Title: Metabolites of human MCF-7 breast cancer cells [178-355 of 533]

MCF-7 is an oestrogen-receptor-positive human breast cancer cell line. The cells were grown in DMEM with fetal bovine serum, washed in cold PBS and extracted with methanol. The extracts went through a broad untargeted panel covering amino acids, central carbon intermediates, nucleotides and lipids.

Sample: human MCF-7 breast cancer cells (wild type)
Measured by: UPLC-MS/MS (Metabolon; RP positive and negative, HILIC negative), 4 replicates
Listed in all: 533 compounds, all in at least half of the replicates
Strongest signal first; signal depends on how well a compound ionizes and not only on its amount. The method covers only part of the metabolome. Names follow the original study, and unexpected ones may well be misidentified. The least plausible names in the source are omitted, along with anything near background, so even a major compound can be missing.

178. FA 22:1
179. 15-Methylpalmitic acid
180. Glutaric acid
181. N-Acetylmethionine
182. PC 18:2_18:2
183. Cer 18:2;O2/24:1 (tentative)
184. FA 14:1
185. Cys-Gly
186. Imidazolelactic acid
187. Argininosuccinic acid
188. cAMP
189. Pyridoxamine
190. FA 20:2
191. DG 16:1_16:1 (tentative)
192. Cer 18:2;O2/16:0 (tentative)
193. Glycerophosphoinositol (tentative)
194. DG 18:1_20:4 (tentative)
195. Imidazoleacetic acid
196. Allantoin
197. Orotic acid
198. Cer 18:0;O2/16:0
199. Thioproline
200. Adenylosuccinic acid
201. UDP-glucose
202. SM 18:1;O2/22:1 or SM 18:2;O2/22:0 or SM 16:1;O2/24:1 (tentative)
203. CAR 14:0
204. Arachidic acid
205. Heptadecanoic acid
206. 2-Methylcitric acid
207. PC 18:0_22:6
208. N-Acetylthreonine
209. Lauric acid
210. gamma-Glu-Cys
211. N-Acetylaspartylglutamic acid
212. SM 38:1;O2 (tentative)
213. Methionine sulfoxide
214. DG 18:0_20:4 (tentative)
215. FA 20:3
216. Deoxycytidine
217. Glutathione disulfide
218. Acetylglycine
219. Phytosphingosine
220. PI 16:0_20:4 (tentative)
221. PE 18:0_22:6 (tentative)
222. PC P-16:0/18:1 (tentative)
223. SM 18:1;O2/23:0 (tentative)
224. 4-Guanidinobutanoic acid
225. PS 18:0_20:4
226. dTMP
227. N-Acetylasparagine
228. PE P-16:0/20:4 (tentative)
229. 3-Hydroxybutyrylcarnitine
230. Glycerol 3-phosphate
231. N-Acetylglucosamine or N-Acetylgalactosamine
232. PE 16:0_22:6 (tentative)
233. N1-Acetylspermidine or N8-Acetylspermidine
234. LPS 18:0 (tentative)
235. DG 30:1 (tentative)
236. gamma-Glu-Gln
237. FA 22:2
238. Mead acid
239. DG 16:0_20:4 (tentative)
240. Pro-Gly
241. AICAR
242. CAR 16:1 (tentative)
243. Cer 32:1;O2 (tentative)
244. gamma-Glu-Glu
245. Lanthionine
246. N-Acetylglucosaminylasparagine
247. Homoarginine
248. CAR 18:0
249. N-Acetyltaurine
250. CAR 24:1 (tentative)
251. Pyruvic acid
252. Glycerol
253. 3-Hydroxyisobutyric acid
254. Sphingadienine
255. PC P-16:0/16:1 (tentative)
256. SM 18:0;O2/14:0 (tentative)
257. Pipecolic acid
258. Sphinganine
259. SM 38:0;O2 (tentative)
260. CAR 6:0
261. Glucuronic acid
262. N-Monomethylarginine
263. Arabitol or Xylitol
264. Coenzyme A
265. SM 18:1;O2/18:0
266. Ribose 1-phosphate
267. LPI 18:0
268. gamma-Glu-Val
269. UDP
270. Orotidine
271. Adenine
272. gamma-Glu-Thr
273. HexCer 18:1;O2/18:0
274. DG 18:0_22:6 (tentative)
275. SM 35:1;O2
276. N-Acetylglucosamine 6-phosphate
277. 4-Acetamidobutanoic acid
278. PG 18:0_18:1
279. CDP-ethanolamine
280. Pterin
281. N-Acetylcadaverine
282. 2-Hydroxyglutaric acid
283. Sarcosine
284. gamma-Glu-Ile (tentative)
285. Carnosine
286. UDP-galactose
287. Oleoyl ethanolamide
288. Threonic acid
289. PE P-16:0/18:1 (tentative)
290. Inositol 1-phosphate
291. Sedoheptulose 7-phosphate
292. DG 16:0_16:0 (tentative)
293. PG 18:1_18:1
294. S-Adenosylhomocysteine
295. Isocitric acid
296. Cer 18:1;O2/18:0 (tentative)
297. SM 32:2;O2 (tentative)
298. Galactonic acid [found in 3 of 4]
299. SM 18:0;O2/22:0 (tentative)
300. Succinyladenosine
301. Glucose
302. Cer 40:2;O2 (tentative)
303. FA 12:1
304. Ophthalmic acid
305. EPA
306. Glucose 6-phosphate
307. Dimethylglycine
308. 3-Hydroxyhexadecanoic acid
309. S-Methylglutathione
310. 5-Methylcytidine
311. SM 39:1;O2 (tentative)
312. Adipic acid
313. Galactose 1-phosphate
314. 3-Aminoisobutyric acid
315. LPI 18:1 (tentative)
316. DG 34:3 (tentative)
317. DG 16:0_20:3 (tentative)
318. FA 22:3 (tentative)
319. SM 36:0;O2 (tentative)
320. Retinol
321. 2-Hydroxy-3-methylbutyric acid
322. 2-Hydroxybutyric acid or 2-Hydroxyisobutyric acid
323. Kynurenine
324. HexCer 18:2;O2/24:1 (tentative)
325. 2-Hydroxyisocaproic acid
326. LPE P-16:0 (tentative)
327. 2-Hydroxypalmitic acid
328. CAR 24:0 (tentative)
329. N-Acetylhistidine
330. Deoxyinosine
331. HexCer 18:1;O2/22:1 (tentative)
332. Arabonic acid or Xylonic acid
333. PI 18:1_18:2 (tentative)
334. Pseudouridine
335. DG 16:0_22:6 (tentative)
336. DG 32:1 (tentative)
337. Glycerophosphoserine (tentative)
338. 2-Phosphoglyceric acid
339. PE 18:2_18:2 (tentative)
340. Serotonin
341. Cer 18:2;O2/18:0 (tentative)
342. 3-Hydroxyisovaleric acid
343. LPC 24:0
344. gamma-Glu-Leu
345. 5-Methyluridine
346. PI 16:0_16:0 (tentative)
347. 1-Methylimidazoleacetic acid
348. DG 14:0_16:0
349. Indolelactic acid
350. 17-Methylstearic acid
351. dAMP
352. LPE 18:0 (tentative)
353. CAR 14:1 (tentative)
354. LPC 18:2
355. 3-Phosphoglyceric acid